DG 30:0

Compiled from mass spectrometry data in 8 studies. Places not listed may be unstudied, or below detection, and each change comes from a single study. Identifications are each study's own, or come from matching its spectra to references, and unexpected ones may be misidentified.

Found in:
blood plasma (Homo sapiens) — 2 studies
neuroblastoma PDX-derived organoid cells (Homo sapiens) — 1 study
breast milk (Homo sapiens) — 1 study
OVCAR-8 cells (Homo sapiens) — 1 study
gastrocnemius muscle (Mus musculus) — 1 study

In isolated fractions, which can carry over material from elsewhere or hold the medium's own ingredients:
cultured cells, extracellular vesicles (Bacillus cereus) — 1 study
abdomen, cuticle surface (Drosophila melanogaster) — 1 study

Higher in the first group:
human OVCAR-8 ovarian carcinoma cells; MBOAT7 sgRNA vs non-targeting sgRNA, both with empty vector: 1.5× (n=3)